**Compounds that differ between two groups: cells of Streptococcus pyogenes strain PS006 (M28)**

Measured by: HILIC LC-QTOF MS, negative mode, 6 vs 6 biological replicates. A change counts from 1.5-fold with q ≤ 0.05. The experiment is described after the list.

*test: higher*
Metabolite	Factor	Replicates agreeing
Tryptophan	11-fold	6/6
2-Oxoglutaric acid	6-fold	6/6
UMP	4.7-fold	6/6
AMP	3.9-fold	6/6
Histidine	3.8-fold	6/6
Alanine	2.3-fold	6/6
CMP	2.2-fold	6/6

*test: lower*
Compound	Factor	Replicates agreeing
3-Phosphoglyceric acid	410-fold	6/6
Phosphoenolpyruvic acid	37-fold	6/6
UDP-N-acetylglucosamine	27-fold	6/6
Orotic acid	12-fold	6/6
Serine	12-fold	6/6
Glyceric acid	10-fold	6/6
Glycine	8.1-fold	6/6
Carbamoylaspartic acid	8.1-fold	6/6
Methionine	7-fold	6/6
Pantothenic acid	5.7-fold	6/6
Threonine	5-fold	6/6
Pyroglutamic acid	4.7-fold	6/6
Leucine	3.6-fold	6/6
Guanine	3-fold	6/6
UDP	2.9-fold	6/6
Guanosine	2.6-fold	6/6
Tyrosine	1.6-fold	6/6
Coenzyme A	1.6-fold	6/6
Asparagine	1.5-fold	6/6

What differed: pooled human serum vs RPMI 1640 medium. PS006 is an M28 isolate of Streptococcus pyogenes recovered from urine. Bacteria from an overnight broth culture spent 2 h in pooled human serum, a model of the bloodstream, or in RPMI 1640 medium. They were then quenched in cold PBS, washed, extracted in methanol–water and analysed by HILIC LC–MS in negative ion mode.

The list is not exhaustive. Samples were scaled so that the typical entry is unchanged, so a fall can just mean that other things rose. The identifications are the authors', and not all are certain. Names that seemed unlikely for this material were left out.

3-Phosphoglycerate drops by about 400-fold in serum, and phosphoenolpyruvate and glyceric acid also fall. Serine, glycine and threonine are lower, whereas tryptophan, histidine and the nucleoside monophosphates UMP, AMP and CMP are higher. Differences in amino acid supply between the two media may contribute to the amino acid changes.